Glyceraldehyde 3-phosphate

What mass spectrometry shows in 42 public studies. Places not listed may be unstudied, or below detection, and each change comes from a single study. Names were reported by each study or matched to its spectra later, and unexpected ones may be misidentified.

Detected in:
- bloodstream form (Trypanosoma brucei) [3 studies]
- cultured cells (Chlamydomonas reinhardtii) [2 studies]
- liver (Mus musculus) [2 studies]
- heart (Mus musculus) [2 studies]
- leaf (Avena sativa) [1 study]
- leaf (Camellia sinensis) [1 study]
- cultured cells (Candida glabrata) [1 study]
- cultured cells (Chromochloris zofingiensis) [1 study]
- sperm (Crassostrea gigas) [1 study]
- hemolymph (Drosophila melanogaster) [1 study]
- cultured cells (Escherichia coli) [1 study]
- cultured cells (Gephyrocapsa oceanica) [1 study]
- heart (Homo sapiens) [1 study]
- saliva (Homo sapiens) [1 study]
- T47D cells (Homo sapiens) [1 study]
- H1792 cells (Homo sapiens) [1 study]
- U2OS cells (Homo sapiens) [1 study]
- ciPTEC cells (Homo sapiens) [1 study]
- THP-1 cells (Homo sapiens) [1 study]
- MIA PaCa-2 cells (Homo sapiens) [1 study]
- ciPTEC-14.4 cells (Homo sapiens) [1 study]
- MDA-MB-231 cells (Homo sapiens) [1 study]
- ascending aorta (Homo sapiens) [1 study]
- OVCAR-8 cells (Homo sapiens) [1 study]
- 786-O cells (Homo sapiens) [1 study]
- HepG2 cells (Homo sapiens) [1 study]
- cultured cells (Klebsiella pneumoniae) [1 study]
- anterior insular cortex (Macaca fascicularis) [1 study]
- parietal cortex (Macaca fascicularis) [1 study]
- primary visual cortex (Macaca fascicularis) [1 study]
- bone marrow-derived dendritic cells (Mus musculus) [1 study]
- colon (Mus musculus) [1 study]
- cerebral cortex (Mus musculus) [1 study]
- bone marrow-derived macrophages (Mus musculus) [1 study]
- NRK-49F cells (Rattus norvegicus) [1 study]
- leaf (Solanum habrochaites) [1 study]
- glandular trichome (Solanum habrochaites) [1 study]
- leaf (Solanum lycopersicum) [1 study]
- glandular trichome (Solanum lycopersicum) [1 study]
- embryo (Strongylocentrotus purpuratus) [1 study]
- jejunum (Sus scrofa) [1 study]
- longissimus dorsi muscle (Sus scrofa) [1 study]

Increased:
- creatine transporter knockout vs wild type, both LPS-stimulated in complete medium [LPS-stimulated bone marrow-derived dendritic cells of mice]: 2.1x (n=3)
- vip1-1 mutant vs wild type, both after 24 h growth [Chlamydomonas reinhardtii cells]: 1.7x (n=5)
- high light vs normal light, wild type [Chlamydomonas reinhardtii cells]: 2.1x (n=4)
- vip1-1 mutant vs wild type, normal light [Chlamydomonas reinhardtii cells]: 3.8x (n=4)
- vip1-1 mutant vs wild type, both under high light [Chlamydomonas reinhardtii cells]: 1.8x (n=4)
- ASN2 deletion vs wild type [Candida glabrata cells cultured in DMEM for 3 h]: 2.4x (n=6)
- early-stage lung adenocarcinoma tumour vs paired normal adjacent tissue [resected lung tissue from patients with early-stage lung adenocarcinoma]: 2.6x (n=65)
- TGFβ1 (10 ng/mL, 24 h) vs vehicle, both with control siRNA [rat NRK-49F kidney interstitial fibroblast cells]: 5.7x (n=3)
- DCATH-2 training vs medium, both restimulated with LPS for 24 h [PMA-differentiated human THP-1 macrophage-like cells]: 2.4x (n=3)

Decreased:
- thoracic aortic aneurysm vs non-diseased aorta [surgically resected human ascending aorta tissue]: 1.7x (n=21)
- antimycin A plus 2-deoxy-D-glucose (24 h, normoxia) vs serum-free vehicle [human ciPTEC-14.4 conditionally immortalized proximal tubule epithelial cells]: 5.7x (n=3)
- 14-day nutrient starvation vs 24 h growth, wild type [Chlamydomonas reinhardtii cells]: 2.1x (n=5)
- 14-day nutrient starvation vs 24 h growth, vip1-1 mutant [Chlamydomonas reinhardtii cells]: 2.6x (n=5)
- 1 mM L-asparagine vs unsupplemented, both ASN2 deletion [Candida glabrata cells cultured in DMEM for 3 h]: 2.3x (n=6)
- pooled human serum (2 h) vs RPMI 1640 medium, strain KPC2 [cells of Klebsiella pneumoniae clinical isolate KPC2]: 2x (n=6)